**G(8-O-4)S(8-5)G**

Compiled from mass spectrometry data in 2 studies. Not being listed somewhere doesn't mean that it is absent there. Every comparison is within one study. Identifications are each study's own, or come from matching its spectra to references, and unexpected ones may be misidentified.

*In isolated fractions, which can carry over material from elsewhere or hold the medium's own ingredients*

- root exudate, root exudates (Arabidopsis thaliana); 1 study

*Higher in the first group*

- xylem sap of greenhouse-grown Populus × canescens clone INRA 717-1B4 plants; 0.4 mM vs 2.0 mM ammonium: 2.6× (n=6)
- xylem sap of greenhouse-grown Populus × canescens clone INRA 717-1B4 plants; 0.4 mM vs 2.0 mM nitrate: 2.3× (n=5)

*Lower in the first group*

- xylem sap of greenhouse-grown Populus × canescens clone INRA 717-1B4 plants; nitrate vs ammonium, both at 8.0 mM: 2.8× (n=6)
- xylem sap of greenhouse-grown Populus × canescens clone INRA 717-1B4 plants; 8.0 mM vs 2.0 mM nitrate: 3.7× (n=6)